Lipids of the late-gestation fetal olive baboon left ventricle (positive-mode LC-MS/MS)

Left ventricular tissue was taken from olive baboon fetuses delivered by caesarean section at about 90% of gestation. The mothers either ate freely or were fed 70% of the control intake from early pregnancy, a regimen that causes intrauterine growth restriction, and both male and female fetuses are included. Lipids were extracted with chloroform and methanol and profiled by reversed-phase liquid chromatography with tandem mass spectrometry in positive ion mode.

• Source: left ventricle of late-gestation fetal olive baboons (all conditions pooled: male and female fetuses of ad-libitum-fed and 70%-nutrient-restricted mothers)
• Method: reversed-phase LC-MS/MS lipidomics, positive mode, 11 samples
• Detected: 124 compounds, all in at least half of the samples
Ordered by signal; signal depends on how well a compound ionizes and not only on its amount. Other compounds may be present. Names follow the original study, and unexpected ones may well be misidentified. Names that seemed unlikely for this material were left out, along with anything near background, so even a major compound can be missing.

{"Rank": 1, "Name": "PC 16:0_18:1", "Seen in": "11/11"}
{"Rank": 2, "Name": "PC 16:0_18:2", "Seen in": "11/11"}
{"Rank": 3, "Name": "PC P-16:0/20:4", "Seen in": "11/11"}
{"Rank": 4, "Name": "PC 16:0_20:4", "Seen in": "11/11"}
{"Rank": 5, "Name": "PC 18:1_18:2", "Seen in": "11/11"}
{"Rank": 6, "Name": "PC 16:0_16:0", "Seen in": "11/11"}
{"Rank": 7, "Name": "PC 18:2_18:2", "Seen in": "11/11"}
{"Rank": 8, "Name": "PC 18:0_18:2", "Seen in": "11/11"}
{"Rank": 9, "Name": "PC 18:0_20:4", "Seen in": "11/11"}
{"Rank": 10, "Name": "PE 18:0_20:4", "Seen in": "11/11"}
{"Rank": 11, "Name": "PE P-18:0/20:4", "Seen in": "11/11"}
{"Rank": 12, "Name": "PC P-16:0/18:1", "Seen in": "11/11"}
{"Rank": 13, "Name": "TG 52:3", "Seen in": "11/11"}
{"Rank": 14, "Name": "PC 18:0_18:1", "Seen in": "11/11"}
{"Rank": 15, "Name": "SM 18:1;O2/16:0", "Seen in": "11/11"}
{"Rank": 16, "Name": "SM 18:1;O2/18:0", "Seen in": "11/11"}
{"Rank": 17, "Name": "TG 16:0_18:1_18:1", "Seen in": "11/11"}
{"Rank": 18, "Name": "TG 50:2", "Seen in": "11/11"}
{"Rank": 19, "Name": "TG 50:1", "Seen in": "11/11"}
{"Rank": 20, "Name": "TG 16:0_18:0_18:1", "Seen in": "11/11"}
{"Rank": 21, "Name": "PC 16:0_22:5", "Seen in": "11/11"}
{"Rank": 22, "Name": "TG 52:4", "Seen in": "11/11"}
{"Rank": 23, "Name": "PE P-16:0/20:4", "Seen in": "11/11"}
{"Rank": 24, "Name": "PC 16:0_22:6", "Seen in": "11/11"}
{"Rank": 25, "Name": "PE 18:0_22:6", "Seen in": "11/11"}
{"Rank": 26, "Name": "SM 18:1;O2/24:1", "Seen in": "11/11"}
{"Rank": 27, "Name": "TG 54:3", "Seen in": "11/11"}
{"Rank": 28, "Name": "Coenzyme Q10", "Seen in": "11/11"}
{"Rank": 29, "Name": "TG 54:4", "Seen in": "11/11"}
{"Rank": 30, "Name": "PE 18:0_18:1", "Seen in": "11/11"}
{"Rank": 31, "Name": "SM 18:1;O2/20:0", "Seen in": "11/11"}
{"Rank": 32, "Name": "PC 16:0_18:0", "Seen in": "11/11"}
{"Rank": 33, "Name": "PC P-16:0/22:6", "Seen in": "10/11"}
{"Rank": 34, "Name": "SM 18:1;O2/22:0", "Seen in": "11/11"}
{"Rank": 35, "Name": "PC 16:0_16:1", "Seen in": "11/11"}
{"Rank": 36, "Name": "TG 50:3", "Seen in": "11/11"}
{"Rank": 37, "Name": "TG 54:2", "Seen in": "11/11"}
{"Rank": 38, "Name": "PE 18:0_18:2", "Seen in": "11/11"}
{"Rank": 39, "Name": "SM 18:1;O2/24:0", "Seen in": "11/11"}
{"Rank": 40, "Name": "TG 16:0_18:1_20:4", "Seen in": "11/11"}
{"Rank": 41, "Name": "TG 16:0_18:1_22:6", "Seen in": "11/11"}
{"Rank": 42, "Name": "PE 16:0_20:4", "Seen in": "11/11"}
{"Rank": 43, "Name": "PC 16:1_18:2", "Seen in": "11/11"}
{"Rank": 44, "Name": "PC 18:0_20:3", "Seen in": "11/11"}
{"Rank": 45, "Name": "PE 18:1_20:4", "Seen in": "11/11"}
{"Rank": 46, "Name": "TG 48:1", "Seen in": "11/11"}
{"Rank": 47, "Name": "PC 18:2_20:4", "Seen in": "11/11"}
{"Rank": 48, "Name": "SM 18:1;O2/18:1", "Seen in": "11/11"}
{"Rank": 49, "Name": "PC 18:1_22:6", "Seen in": "11/11"}
{"Rank": 50, "Name": "PE 16:0_22:6", "Seen in": "11/11"}
{"Rank": 51, "Name": "PC P-18:0/22:6", "Seen in": "11/11"}
{"Rank": 52, "Name": "TG 56:8", "Seen in": "11/11"}
{"Rank": 53, "Name": "PC 18:1_20:4", "Seen in": "11/11"}
{"Rank": 54, "Name": "PE P-18:0/22:4", "Seen in": "11/11"}
{"Rank": 55, "Name": "TG 48:2", "Seen in": "11/11"}
{"Rank": 56, "Name": "PE P-18:0/22:5", "Seen in": "11/11"}
{"Rank": 57, "Name": "PC 18:0_22:6", "Seen in": "11/11"}
{"Rank": 58, "Name": "TG 54:1", "Seen in": "11/11"}
{"Rank": 59, "Name": "PE P-16:0/22:4", "Seen in": "11/11"}
{"Rank": 60, "Name": "PE P-18:0/18:1", "Seen in": "11/11"}
{"Rank": 61, "Name": "PE P-16:0/18:1", "Seen in": "11/11"}
{"Rank": 62, "Name": "PC P-18:0_18:1", "Seen in": "11/11"}
{"Rank": 63, "Name": "TG 54:6", "Seen in": "11/11"}
{"Rank": 64, "Name": "TG 56:6", "Seen in": "11/11"}
{"Rank": 65, "Name": "PE 16:0_18:1", "Seen in": "11/11"}
{"Rank": 66, "Name": "PE P-18:0/18:2", "Seen in": "11/11"}
{"Rank": 67, "Name": "PC 14:0_16:0", "Seen in": "11/11"}
{"Rank": 68, "Name": "LPC 16:0", "Seen in": "11/11"}
{"Rank": 69, "Name": "PC O-16:0_18:1", "Seen in": "11/11"}
{"Rank": 70, "Name": "DG 18:0_20:4", "Seen in": "11/11"}
{"Rank": 71, "Name": "PE 18:1_18:2", "Seen in": "11/11"}
{"Rank": 72, "Name": "PE 16:0_18:2", "Seen in": "11/11"}
{"Rank": 73, "Name": "DG 16:0_18:1", "Seen in": "11/11"}
{"Rank": 74, "Name": "PE 18:0_20:3", "Seen in": "11/11"}
{"Rank": 75, "Name": "PC 18:0_22:5", "Seen in": "11/11"}
{"Rank": 76, "Name": "LPC 18:0", "Seen in": "11/11"}
{"Rank": 77, "Name": "PC 18:0_22:4", "Seen in": "11/11"}
{"Rank": 78, "Name": "PC O-16:0_16:0", "Seen in": "11/11"}
{"Rank": 79, "Name": "PE 18:1_22:6", "Seen in": "11/11"}
{"Rank": 80, "Name": "PE P-16:0/18:2", "Seen in": "11/11"}
{"Rank": 81, "Name": "TG 50:4", "Seen in": "11/11"}
{"Rank": 82, "Name": "TG 46:1", "Seen in": "11/11"}
{"Rank": 83, "Name": "TG 52:5", "Seen in": "11/11"}
{"Rank": 84, "Name": "SM 18:1;O2/14:0", "Seen in": "11/11"}
{"Rank": 85, "Name": "TG 16:0_16:0_16:0", "Seen in": "11/11"}
{"Rank": 86, "Name": "DG 18:1_18:1", "Seen in": "11/11"}
{"Rank": 87, "Name": "TG 14:0_16:1_18:2", "Seen in": "11/11"}
{"Rank": 88, "Name": "PS 18:0_22:6", "Seen in": "11/11"}
{"Rank": 89, "Name": "Cer 18:1;O2/24:0", "Seen in": "11/11"}
{"Rank": 90, "Name": "DG 18:0_18:1", "Seen in": "11/11"}
{"Rank": 91, "Name": "Cer 18:1;O2/24:1", "Seen in": "11/11"}
{"Rank": 92, "Name": "TG 14:0_16:0_16:0", "Seen in": "11/11"}
{"Rank": 93, "Name": "DG 16:0_16:0", "Seen in": "11/11"}
{"Rank": 94, "Name": "LPC 18:1", "Seen in": "11/11"}
{"Rank": 95, "Name": "TG 54:7", "Seen in": "11/11"}
{"Rank": 96, "Name": "Cer 18:1;O2/22:0", "Seen in": "10/11"}
{"Rank": 97, "Name": "LPE 18:0", "Seen in": "11/11"}
{"Rank": 98, "Name": "LPC 18:2", "Seen in": "11/11"}
{"Rank": 99, "Name": "DG 16:0_18:0", "Seen in": "11/11"}
{"Rank": 100, "Name": "TG 46:2", "Seen in": "11/11"}
{"Rank": 101, "Name": "DG 18:1_18:2", "Seen in": "11/11"}
{"Rank": 102, "Name": "PS 18:0_18:2", "Seen in": "11/11"}
{"Rank": 103, "Name": "LPC 20:4", "Seen in": "11/11"}
{"Rank": 104, "Name": "PS 18:0_20:4", "Seen in": "11/11"}
{"Rank": 105, "Name": "Coenzyme Q9", "Seen in": "10/11"}
{"Rank": 106, "Name": "LPE 20:4", "Seen in": "11/11"}
{"Rank": 107, "Name": "PE P-16:0/16:0", "Seen in": "11/11"}
{"Rank": 108, "Name": "DG 18:0_22:6", "Seen in": "11/11"}
{"Rank": 109, "Name": "DG 16:0_22:6", "Seen in": "10/11"}
{"Rank": 110, "Name": "Cer 18:1;O2/20:0", "Seen in": "10/11"}
{"Rank": 111, "Name": "DG 18:2_18:2", "Seen in": "11/11"}
{"Rank": 112, "Name": "DG 16:0_20:4", "Seen in": "10/11"}
{"Rank": 113, "Name": "DG 18:1_20:4", "Seen in": "11/11"}
{"Rank": 114, "Name": "LPE 16:0", "Seen in": "11/11"}
{"Rank": 115, "Name": "LPE 22:6", "Seen in": "11/11"}
{"Rank": 116, "Name": "LPE 18:1", "Seen in": "11/11"}
{"Rank": 117, "Name": "LPC O-16:0", "Seen in": "11/11"}
{"Rank": 118, "Name": "LPE 18:2", "Seen in": "11/11"}
{"Rank": 119, "Name": "LPC 22:6", "Seen in": "11/11"}
{"Rank": 120, "Name": "LPC 16:1", "Seen in": "11/11"}
{"Rank": 121, "Name": "SPB 18:1;O2", "Seen in": "11/11"}
{"Rank": 122, "Name": "LPC 20:3", "Seen in": "11/11"}
{"Rank": 123, "Name": "Sphinganine", "Seen in": "11/11"}
{"Rank": 124, "Name": "LPC 14:0", "Seen in": "10/11"}

Phosphatidylcholines dominate the top of the list, and arachidonate-containing plasmalogens such as PC P-16:0/20:4 and PE P-18:0/20:4 rank high, in keeping with the plasmalogen-rich membranes of heart muscle. Coenzyme Q10, the main ubiquinone in primates, ranks well above coenzyme Q9.